Title: Effect of one week of oral sodium butyrate on the medial prefrontal cortex metabolome of Scgn knockout mice (positive-mode LC-MS)

Mice lacking secretagogin (Scgn), a calcium-binding protein of neuroendocrine and islet cells, develop diabetes, gut microbial imbalance with low butyrate, and anxiety-like behaviour. Knockout males drank water containing 5 g/L sodium butyrate for one week from 77 days of age, and their medial prefrontal cortex was compared with that of untreated knockouts by untargeted positive-mode LC-MS. Butyrate, a short-chain fatty acid made by gut bacteria, is reported to inhibit indoleamine 2,3-dioxygenase 1, which opens the ring of tryptophan at the start of the pathway to kynurenine, quinolinic acid and NAD+.

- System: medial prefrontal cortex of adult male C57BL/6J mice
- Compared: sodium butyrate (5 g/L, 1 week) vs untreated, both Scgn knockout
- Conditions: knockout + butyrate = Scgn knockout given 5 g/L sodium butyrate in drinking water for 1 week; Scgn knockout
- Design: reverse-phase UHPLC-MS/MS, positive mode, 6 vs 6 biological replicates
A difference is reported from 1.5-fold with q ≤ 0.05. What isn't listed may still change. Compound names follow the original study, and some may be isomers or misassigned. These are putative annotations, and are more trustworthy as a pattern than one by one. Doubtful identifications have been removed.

Of 63 compounds tested, 4 were higher and 8 lower in “knockout + butyrate” than in “Scgn knockout”.

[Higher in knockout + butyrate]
- Adenosine | 2.4x, 6/6 agree
- S1P | 2.2x, 6/6 agree
- NAD+ | 1.8x, 6/6 agree
- Glutathione disulfide | 1.6x, 6/6 agree

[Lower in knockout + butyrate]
- Nicotinic acid | 15x, 6/6 agree
- Ala-Tyr | 15x, 6/6 agree
- Ala-Leu | 8.4x, 6/6 agree
- Ala-Ile | 5.3x, 6/6 agree
- Kynurenine | 2.1x, 6/6 agree
- Inosine | 2.1x, 6/6 agree
- Corticosterone | 1.7x, 6/6 agree
- Spermidine | 1.5x, 6/6 agree

Kynurenine, the first stable product of tryptophan breakdown by indoleamine 2,3-dioxygenase, is lower after butyrate, as is nicotinic acid, while NAD+ is higher. Several alanine-containing dipeptides are also markedly lower in treated brains.